Title: Metabolites in whole blood of nude mice after ethanol applied to dorsal skin

Blood was drawn from the heart of nude mice four hours after ethanol alone was swabbed on the dorsal skin. These mice are the vehicle controls for a study of resveratrol, a plant polyphenol, absorbed through the skin. Metabolites were extracted in cold methanol and measured by hydrophilic-interaction LC-MS in negative ion mode.

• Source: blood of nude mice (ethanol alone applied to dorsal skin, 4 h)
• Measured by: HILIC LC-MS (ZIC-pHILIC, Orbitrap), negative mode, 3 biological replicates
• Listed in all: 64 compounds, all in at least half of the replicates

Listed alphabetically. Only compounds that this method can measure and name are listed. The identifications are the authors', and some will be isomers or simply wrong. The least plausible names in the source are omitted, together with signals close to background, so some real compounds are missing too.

• 1-Methyladenosine
• 2-Oxoglutaric acid
• 6-Phosphogluconic acid
• Adenine
• AMP
• Arginine
• Asparagine
• Aspartic acid
• ATP
• CAR 2:0
• CAR 4:0
• CDP-choline
• Citric acid
• Citrulline
• Creatine
• Creatinine
• CTP
• Diphosphoglyceric acid
• Ergothioneine
• Fructose 1,6-bisphosphate
• GDP
• GDP-glucose
• Gluconic acid
• Glutamic acid
• Glutamine
• Glutaric acid
• Glutathione disulfide
• Glyceric acid
• Glycerol 2-phosphate
• Glycerophosphocholine
• GMP
• GTP
• Histidine
• Hypoxanthine
• Indoxyl sulfate
• Lysine
• Malic acid
• Methionine
• Methylhistidine
• Methyllysine
• N-Acetylornithine
• NAD+
• NADP+
• Ophthalmic acid
• Ornithine
• Pantothenic acid
• Phenylalanine
• Phosphocreatine
• Phosphoglyceric acid
• Proline
• S-Adenosylhomocysteine
• Sedoheptulose 7-phosphate
• Serine
• Succinic acid
• Taurine
• Threonine
• Tryptophan
• Tyrosine
• UDP
• UDP-glucose
• UMP
• Uric acid
• Uridine
• UTP

Because the sample is whole blood, the list includes compounds carried mainly by red cells, such as ATP, GTP, NAD+, UDP-glucose and diphosphoglyceric acid, alongside plasma amino acids, creatinine and uric acid.